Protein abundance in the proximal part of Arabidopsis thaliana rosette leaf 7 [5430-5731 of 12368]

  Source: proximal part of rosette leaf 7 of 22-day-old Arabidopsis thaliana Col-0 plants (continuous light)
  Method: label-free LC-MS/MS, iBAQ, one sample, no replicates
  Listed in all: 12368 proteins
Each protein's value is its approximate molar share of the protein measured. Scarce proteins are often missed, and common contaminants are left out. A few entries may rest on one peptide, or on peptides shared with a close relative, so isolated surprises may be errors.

  At1g19960 – T20H2.25 protein  7.3 ppm
  ABC1K7 – Protein ACTIVITY OF BC1 COMPLEX KINASE 7, chloroplastic  7.3 ppm
  LYK5 – Protein LYK5  7.3 ppm
  LSM7 – Sm-like protein LSM7  7.3 ppm
  At1g53120 – RNA-binding S4 domain-containing protein  7.3 ppm
  LSM5 – Sm-like protein LSM5  7.3 ppm
  GN – ARF guanine-nucleotide exchange factor GNOM  7.3 ppm
  At5g48840 – Pantoate--beta-alanine ligase  7.3 ppm
  At1g62730 – At1g62730  7.3 ppm
  IAN8 – Immune-associated nucleotide-binding protein 8  7.3 ppm
  MUCI70 – Probable hexosyltransferase MUCI70  7.3 ppm
  CCR4-3 – Carbon catabolite repressor protein 4 homolog 3  7.3 ppm
  AT5G04750  7.3 ppm
  At4g27680 – 26S proteasome regulatory particle chain RPT6-like protein  7.3 ppm
  APUM5 – Pumilio homolog 5  7.2 ppm
  NPF5.16 – Protein NRT1/ PTR FAMILY 5.16  7.2 ppm
  At3g13224 – Uncharacterized protein At3g13224  7.2 ppm
  At1g05070 – At1g05070/T7A14_6  7.2 ppm
  AT1G27540  7.2 ppm
  DI19-1 – Protein DEHYDRATION-INDUCED 19  7.2 ppm
  UXS5 – UDP-glucuronic acid decarboxylase 5  7.2 ppm
  TOM20-4 – Mitochondrial import receptor subunit TOM20-4  7.2 ppm
  At5g43440 – 1-aminocyclopropane-1-carboxylate oxidase homolog 9  7.2 ppm
  At1g36280 – Adenylosuccinate lyase  7.2 ppm
  At3g07180 – GPI transamidase component PIG-S-like protein  7.2 ppm
  At4g30490 – AFG1-like ATPase family protein  7.2 ppm
  RER1B – Protein RER1B  7.2 ppm
  SYTF  7.2 ppm
  At4g37330 – Cytochrome P450 like protein  7.2 ppm
  ATG5 – Autophagy protein 5  7.2 ppm
  KAPP – Protein phosphatase 2C 70  7.2 ppm
  At2g43540 – At2g43540  7.2 ppm
  RDM16 – Protein RDM16  7.2 ppm
  OBGL – GTP-binding protein OBGC, chloroplastic  7.2 ppm
  At1g20132 – GDSL-like Lipase/Acylhydrolase superfamily protein  7.2 ppm
  XRN3 – 5'-3' exoribonuclease 3  7.2 ppm
  LIS – U4/U6 small nuclear ribonucleoprotein PRP4-like protein  7.2 ppm
  LFR – Armadillo repeat-containing protein LFR  7.2 ppm
  At3g53650 – Histone H2B.8  7.2 ppm
  PBL19 – Probable serine/threonine-protein kinase PBL19  7.2 ppm
  LTPG11 – Non-specific lipid transfer protein GPI-anchored 11  7.1 ppm
  LCV2 – Protein LIKE COV 2  7.1 ppm
  At4g31115 – DUF1997 family protein, putative (DUF1997)  7.1 ppm
  At2g33585 – Subtilisin-like protease  7.1 ppm
  At1g53710 – Calcineurin-like metallo-phosphoesterase superfamily protein  7.1 ppm
  At4g03410 – Peroxisomal membrane-like protein  7.1 ppm
  At1g24160 – Uncharacterized protein  7.1 ppm
  TPR1  7.1 ppm
  MNS2 – Mannosyl-oligosaccharide 1,2-alpha-mannosidase MNS2  7.1 ppm
  At1g15410 – Uncharacterized protein At1g15410  7.1 ppm
  At3g16200 – DNA-directed RNA polymerase subunit beta  7.1 ppm
  RBG4 – Glycine-rich RNA-binding protein 4, mitochondrial  7.1 ppm
  XI-2 – Myosin-6  7.1 ppm
  NHX1 – Sodium/hydrogen exchanger 1  7.1 ppm
  At3g22210 – At3g22210  7.1 ppm
  At3g54570 – (thale cress) hypothetical protein  7.1 ppm
  At3g07690 – Glycerol-3-phosphate dehydrogenase [NAD(+)] At3g07690, cytosolic  7.1 ppm
  EIF4B1 – Eukaryotic translation initiation factor 4B1  7.1 ppm
  At5g20200 – Nucleoporin-like protein  7.1 ppm
  At4g10280 – (thale cress) hypothetical protein  7.1 ppm
  At2g37160 – Uncharacterized protein At2g37160  7.1 ppm
  At1g73390 – At1g73390  7.1 ppm
  MLO1 – MLO-like protein 1  7.1 ppm
  At3g56210 – ARM repeat superfamily protein  7.1 ppm
  ABCI17 – ABC transporter I family member 17  7.1 ppm
  At3g23620 – Ribosome production factor 2 homolog  7.1 ppm
  NIA1 – Nitrate reductase [NADH] 1  7.1 ppm
  KUA1 – Transcription factor KUA1  7 ppm
  At1g64390 – Endoglucanase 6  7 ppm
  At4g11860 – Uncharacterized protein AT4g11860  7 ppm
  TFIIS – Transcription elongation factor TFIIS  7 ppm
  MSRB6 – Peptide methionine sulfoxide reductase B6  7 ppm
  At5g11600 – Uncharacterized protein At5g11600  7 ppm
  BZIP30 – bZIP transcription factor 30  7 ppm
  At1g49975 – AT1G49975 protein  7 ppm
  AIP1-1 – Actin-interacting protein 1-1  7 ppm
  At2g37230 – Large ribosomal subunit protein mL102 (rPPR5)  7 ppm
  At1g28540 – (thale cress) hypothetical protein  7 ppm
  At4g30600 – AT4g30600/F17I23_60  7 ppm
  At4g30900 – Endonuclease/exonuclease/phosphatase domain-containing protein  7 ppm
  OBE4 – Protein OBERON 4  7 ppm
  QSOX2 – Sulfhydryl oxidase 2  7 ppm
  KIN5D – Kinesin-like protein KIN-5D  7 ppm
  At3g08980 – Mitochondrial inner membrane protease subunit 2  7 ppm
  At4g07390 – Mannose-P-dolichol utilization defect 1 protein homolog 2  7 ppm
  At2g14835 – Expressed protein  7 ppm
  At4g10330 – (thale cress) hypothetical protein  7 ppm
  PME31 – Pectinesterase 31  7 ppm
  At1g28150 – UPF0426 protein At1g28150, chloroplastic  7 ppm
  RFC4 – Replication factor C subunit 4  7 ppm
  At3g28670 – At3g28670  7 ppm
  DER2.1 – Derlin-2.1  7 ppm
  LOX6 – Lipoxygenase 6, chloroplastic  7 ppm
  At2g33850 – (thale cress) hypothetical protein  6.9 ppm
  At4g38020 – At4g38020  6.9 ppm
  MORC6 – Protein MICRORCHIDIA 6  6.9 ppm
  At1g43860 – At1g43860  6.9 ppm
  ELP4 – Elongator complex protein 4  6.9 ppm
  PER17 – Peroxidase 17  6.9 ppm
  AT3G14900  6.9 ppm
  NHX6 – Sodium/hydrogen exchanger 6  6.9 ppm
  CLC-C – Chloride channel protein CLC-c  6.9 ppm
  SPPL3 – Signal peptide peptidase-like 3  6.9 ppm
  RRP41L – Exosome complex component RRP41-like  6.9 ppm
  SYNC2 – Asparagine--tRNA ligase, cytoplasmic 2  6.9 ppm
  NRP2 – NAP1-related protein 2  6.9 ppm
  At3g19900 – AT3G19900 protein  6.9 ppm
  At1g48200 – At1g48200  6.9 ppm
  E2FD – E2F transcription factor-like E2FD  6.9 ppm
  At1g27020 – 2-oxoadipate dioxygenase/decarboxylase  6.9 ppm
  RABD1 – Ras-related protein RABD1  6.9 ppm
  MAP1C – Methionine aminopeptidase 1C, chloroplastic/mitochondrial  6.9 ppm
  At4g10360 – AT4G10360 protein  6.9 ppm
  At1g68220 – Aerobic coproporphyrinogen-III oxidase (DUF1218)  6.9 ppm
  ANX2 – Receptor-like protein kinase ANXUR2  6.8 ppm
  ARP9 – Actin-related protein 9  6.8 ppm
  At2g40280 – Probable methyltransferase PMT23  6.8 ppm
  EIF4G – Eukaryotic translation initiation factor 4G  6.8 ppm
  PME21 – Probable pectinesterase/pectinesterase inhibitor 21  6.8 ppm
  ICP55 – Intermediate cleaving peptidase 55, mitochondrial  6.8 ppm
  PUX1 – Plant UBX domain-containing protein 1  6.8 ppm
  LCD – L-cysteine desulfhydrase  6.8 ppm
  KEG – E3 ubiquitin-protein ligase KEG  6.8 ppm
  PP7 – Serine/threonine-protein phosphatase 7  6.8 ppm
  FPGS3 – Folylpolyglutamate synthase  6.8 ppm
  AT4G14420  6.8 ppm
  At1g65900 – Plant/protein  6.8 ppm
  HAG3 – Elongator complex protein 3  6.8 ppm
  CITRX – Thioredoxin-like protein CITRX, chloroplastic  6.8 ppm
  At3g23530 – AT3g23510/MEE5_5  6.8 ppm
  ABCG22 – ABC transporter G family member 22  6.8 ppm
  PME64 – Probable pectinesterase/pectinesterase inhibitor 64  6.8 ppm
  ELM1 – Mitochondrial fission protein ELM1  6.7 ppm
  CBSDUFCH1 – Putative DUF21 domain-containing protein At3g13070, chloroplastic  6.7 ppm
  At3g52390 – At3g52390  6.7 ppm
  At5g25270 – Ubiquitin-like superfamily protein  6.7 ppm
  At5g01460 – LIMR family protein At5g01460  6.7 ppm
  MIA40 – Mitochondrial intermembrane space import and assembly protein 40 homolog  6.7 ppm
  XI-E – Myosin-11  6.7 ppm
  ARP3 – Actin-related protein 3  6.7 ppm
  At3g23310 – non-specific serine/threonine protein kinase  6.7 ppm
  At3g13940 – DNA binding / DNA-directed RNA polymerase  6.7 ppm
  At2g35920 – DExH-box ATP-dependent RNA helicase DExH1  6.7 ppm
  NUP1 – Nuclear pore complex protein NUP1  6.7 ppm
  At1g27030 – 2-oxoadipate dioxygenase/decarboxylase  6.7 ppm
  GC5 – Golgin candidate 5  6.7 ppm
  MOT2 – Molybdate transporter 2  6.7 ppm
  SP1L4 – Protein SPIRAL1-like 4  6.7 ppm
  NTL9 – Protein NTM1-like 9  6.7 ppm
  ICDH – Peroxisomal isocitrate dehydrogenase [NADP]  6.7 ppm
  At3g01560 – Proline-rich receptor-like kinase, putative (DUF1421)  6.7 ppm
  TIC22L – Protein TIC 22-like, chloroplastic  6.7 ppm
  RRC1 – Protein RRC1  6.7 ppm
  At3g06330 – RING/U-box superfamily protein  6.7 ppm
  At1g75140 – Uncharacterized membrane protein At1g75140  6.7 ppm
  At4g09520 – Uncharacterized protein AT4g09520  6.7 ppm
  IWS1 – Protein IWS1 homolog 1  6.7 ppm
  At2g18245 – Alpha/beta-Hydrolases superfamily protein  6.7 ppm
  At1g67360 – REF/SRPP-like protein At1g67360  6.7 ppm
  At1g04985 – (thale cress) hypothetical protein  6.7 ppm
  At3g58030 – E3 ubiquitin-protein ligase RMA  6.7 ppm
  EYA – Protein phosphatase EYA  6.7 ppm
  MRF2 – MA3 DOMAIN-CONTAINING TRANSLATION REGULATORY FACTOR 2  6.7 ppm
  CYP59 – Peptidyl-prolyl cis-trans isomerase CYP59  6.7 ppm
  FLS1 – Flavonol synthase/flavanone 3-hydroxylase  6.7 ppm
  MTERF4 – Transcription termination factor MTERF4, chloroplastic  6.7 ppm
  TOM1 – Tobamovirus multiplication protein 1  6.7 ppm
  EXL2 – Protein EXORDIUM-like 2  6.7 ppm
  TCP7 – Transcription factor TCP7  6.6 ppm
  AAE13 – Malonate--CoA ligase  6.6 ppm
  At3g20670 – Probable histone H2A.2  6.6 ppm
  EFR – LRR receptor-like serine/threonine-protein kinase EFR  6.6 ppm
  At5g19150 – ATP-dependent (S)-NAD(P)H-hydrate dehydratase  6.6 ppm
  TRM82  6.6 ppm
  At3g05760 – AT3g05760/F10A16_5  6.6 ppm
  DTX44 – Protein DETOXIFICATION 44, chloroplastic  6.6 ppm
  At5g28220 – ER membrane protein complex subunit 2  6.6 ppm
  UXS4 – UDP-glucuronic acid decarboxylase 4  6.6 ppm
  At2g26680 – Expressed protein  6.6 ppm
  CBSCBSPB1 – CBS domain-containing protein CBSCBSPB1  6.6 ppm
  RF298 – Putative E3 ubiquitin-protein ligase RF298  6.6 ppm
  TOR – Serine/threonine-protein kinase TOR  6.6 ppm
  At3g03340 – Uncharacterized protein At3g03340  6.6 ppm
  SAC9 – Probable phosphoinositide phosphatase SAC9  6.6 ppm
  At3g17350 – non-specific serine/threonine protein kinase  6.6 ppm
  At3g10250 – Histidine-tRNA ligase  6.6 ppm
  RABG2 – Ras-related protein RABG2  6.6 ppm
  At2g27900 – AT2G27900 protein  6.6 ppm
  RAPTOR1 – Regulatory-associated protein of TOR 1  6.6 ppm
  At1g64880 – S5 DRBM domain-containing protein  6.6 ppm
  SCPL45 – Serine carboxypeptidase-like 45  6.6 ppm
  CASP – Protein CASP  6.6 ppm
  TCP22 – Transcription factor TCP22  6.6 ppm
  ADS3 – Palmitoyl-monogalactosyldiacylglycerol delta-7 desaturase, chloroplastic  6.6 ppm
  At5g53260 – Late embryogenesis abundant protein 49  6.6 ppm
  PP2A5 – Serine/threonine-protein phosphatase PP2A-5 catalytic subunit  6.6 ppm
  GAUT6 – Probable galacturonosyltransferase 6  6.6 ppm
  ENY – Zinc finger protein ENHYDROUS  6.6 ppm
  PDF2 – Homeobox-leucine zipper protein PROTODERMAL FACTOR 2  6.6 ppm
  AT5G44000 – GST C-terminal domain-containing protein  6.6 ppm
  RBCX1 – Chaperonin-like RBCX protein 1, chloroplastic  6.5 ppm
  At2g33840 – Tyrosine--tRNA ligase 1, cytoplasmic  6.5 ppm
  UBC3 – Ubiquitin-conjugating enzyme E2 3  6.5 ppm
  At1g25375 – Metallo-hydrolase/oxidoreductase superfamily protein  6.5 ppm
  At5g41330 – BTB/POZ domain-containing protein At5g41330  6.5 ppm
  MTERF8 – Transcription termination factor MTERF8, chloroplastic  6.5 ppm
  GUN1 – Pentatricopeptide repeat-containing protein GUN1, chloroplastic  6.5 ppm
  At1g52320 – Kinesin-like protein  6.5 ppm
  At1g77840 – Probable eukaryotic translation initiation factor 5-2  6.5 ppm
  ITPK4 – Inositol 1,3,4-trisphosphate 5/6-kinase 4  6.5 ppm
  AT5G13240  6.5 ppm
  At1g14910 – Putative clathrin assembly protein At1g14910  6.5 ppm
  AT5G42760  6.5 ppm
  MED8 – Mediator of RNA polymerase II transcription subunit 8  6.5 ppm
  UBA1A – UBP1-associated proteins 1A  6.5 ppm
  PP2A2 – Serine/threonine-protein phosphatase PP2A-2 catalytic subunit  6.5 ppm
  IRX14 – Beta-1,4-xylosyltransferase IRX14  6.5 ppm
  At5g59670 – Receptor-like protein kinase At5g59670  6.5 ppm
  WDR5A – COMPASS-like H3K4 histone methylase component WDR5A  6.5 ppm
  At4g17540 – Uncharacterized protein  6.5 ppm
  At5g55860 – WEB family protein At5g55860  6.5 ppm
  GRH1 – GRR1-like protein 1  6.5 ppm
  At2g01070 – Lung seven transmembrane receptor family protein  6.5 ppm
  ARO4  6.5 ppm
  FH7 – Formin-like protein 7  6.5 ppm
  At4g10430 – TMPIT-like protein  6.5 ppm
  At4g31130 – (thale cress) hypothetical protein  6.5 ppm
  MORF1 – Multiple organellar RNA editing factor 1, mitochondrial  6.5 ppm
  At3g08930 – LIMR family protein At3g08930  6.5 ppm
  AT3G52660  6.5 ppm
  GAMT2 – Gibberellic acid methyltransferase 2  6.5 ppm
  At3g27930 – Beta-galactosidase  6.5 ppm
  CHX1 – Cation/H(+) antiporter 1  6.5 ppm
  CRY2 – Cryptochrome-2  6.5 ppm
  At1g13730 – At1g13730  6.5 ppm
  COAE – Dephospho-CoA kinase  6.5 ppm
  NPQ6  6.5 ppm
  At5g24840 – tRNA (guanine-N(7)-)-methyltransferase  6.5 ppm
  CSU1 – E3 ubiquitin-protein ligase CSU1  6.5 ppm
  At1g10850 – Receptor-kinase isolog  6.4 ppm
  FIM1 – Fimbrin-1  6.4 ppm
  At2g29310 – Tropinone reductase homolog At2g29310  6.4 ppm
  EIN2 – Ethylene-insensitive protein 2  6.4 ppm
  UBC6 – Ubiquitin-conjugating enzyme E2 6  6.4 ppm
  At2g31800 – Protein kinase domain-containing protein  6.4 ppm
  ABCB20 – ABC transporter B family member 20  6.4 ppm
  SERK4 – Somatic embryogenesis receptor kinase 4  6.4 ppm
  PDIL5-3 – Protein disulfide-isomerase 5-3  6.4 ppm
  PAO2 – Polyamine oxidase 2  6.4 ppm
  AT3G61980  6.4 ppm
  GGH1 – Gamma-glutamyl hydrolase 1  6.4 ppm
  TOM7-1 – Mitochondrial import receptor subunit TOM7-1  6.4 ppm
  At1g21660 – AT1G21660 protein  6.4 ppm
  At3g07660 – Flocculation protein (DUF1296)  6.4 ppm
  At4g17085 – Membrane lipoprotein  6.4 ppm
  At2g40090 – Putative ABC1 protein At2g40090  6.4 ppm
  At3g14220 – GDSL esterase/lipase At3g14220  6.4 ppm
  ZEU1 – Thymidylate kinase  6.4 ppm
  At5g20970 – HSP20-like chaperones superfamily protein  6.4 ppm
  RS2Z32 – Serine/arginine-rich splicing factor RS2Z32  6.4 ppm
  SYP61 – Syntaxin-61  6.4 ppm
  At5g22200 – Late embryogenesis abundant (LEA) hydroxyproline-rich glycoprotein family  6.4 ppm
  At1g19240 – T29M8.11  6.4 ppm
  At1g47380 – Probable protein phosphatase 2C 12  6.4 ppm
  At1g07080 – At1g07080/F10K1_15  6.4 ppm
  At5g06220 – Uncharacterized protein At5g06220  6.4 ppm
  APD2 – E3 ubiquitin-protein ligase APD2  6.3 ppm
  ACD22.3 – Alpha-crystallin domain-containing protein 22.3  6.3 ppm
  REM19 – B3 domain-containing protein REM19  6.3 ppm
  SWI3C – SWI/SNF complex subunit SWI3C  6.3 ppm
  At2g21640 – Marker for oxidative stress response protein  6.3 ppm
  ACER – Alkaline ceramidase  6.3 ppm
  At1g16870 – Small ribosomal subunit protein mS29  6.3 ppm
  At3g04930 – Probable transcription factor At3g04930  6.3 ppm
  UGT86A2 – UDP-glycosyltransferase 86A2  6.3 ppm
  At4g27620 – Intracellular protein transporter  6.3 ppm
  ECT4 – YTH domain-containing protein ECT4  6.3 ppm
  At1g62950 – non-specific serine/threonine protein kinase  6.3 ppm
  At4g10970 – Ribosome maturation factor  6.3 ppm
  CSK – Chloroplast sensor kinase, chloroplastic  6.3 ppm
  At5g23390 – AT5g23390/T32G24_2  6.3 ppm
  THO6 – THO complex subunit 6  6.3 ppm
  At1g07310 – Calcium-dependent lipid-binding (CaLB domain) family protein  6.3 ppm
  RABA5B – Ras-related protein RABA5b  6.3 ppm
  NPC6 – Non-specific phospholipase C6  6.3 ppm
  At1g68070 – RING-type E3 ubiquitin transferase  6.3 ppm
  STY13 – Serine/threonine-protein kinase STY13  6.3 ppm
  PBL17 – Probable serine/threonine-protein kinase PBL17  6.3 ppm
  CBSDUF6 – DUF21 domain-containing protein At4g33700  6.3 ppm
  At2g23930 – Probable small nuclear ribonucleoprotein G  6.3 ppm
  PEX11A – Peroxisomal membrane protein 11A  6.3 ppm
  EBS – Chromatin remodeling protein EBS  6.3 ppm
  At2g25355 – Ribosomal RNA-processing protein 40  6.2 ppm
  At3g24040 – Glycosyltransferase  6.2 ppm
  At1g16790 – At1g16790  6.2 ppm
  At3g17130 – Plant invertase/pectin methylesterase inhibitor superfamily protein  6.2 ppm
  At4g33540 – Metallo-beta-lactamase family protein  6.2 ppm
  AE7 – Protein AE7  6.2 ppm
  At4g24290 – MACPF domain-containing protein At4g24290  6.2 ppm
  At3g18410 – NADH dehydrogenase [ubiquinone] 1 beta subcomplex subunit 10-B  6.2 ppm
  PCMP-H21 – Pentatricopeptide repeat-containing protein At1g20230  6.2 ppm
  SRX – Sulfiredoxin, chloroplastic/mitochondrial  6.2 ppm